== 9,10-DiHOME sulfate ==

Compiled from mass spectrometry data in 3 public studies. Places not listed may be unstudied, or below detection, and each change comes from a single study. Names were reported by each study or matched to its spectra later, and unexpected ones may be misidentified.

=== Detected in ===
cecal contents (Mus musculus)  1 study
feces (Mus musculus)  1 study
blood serum (Sus scrofa)  1 study